== Parisvietnaside A ==

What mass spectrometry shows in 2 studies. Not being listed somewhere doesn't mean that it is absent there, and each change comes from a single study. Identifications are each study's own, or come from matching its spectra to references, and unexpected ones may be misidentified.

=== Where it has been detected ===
  rhizome (Paris fargesii): 1 study
  rhizome (Paris forrestii): 1 study
  rhizome (Paris polyphylla): 1 study
  rhizome (Paris polyphylla var. yunnanensis): 1 study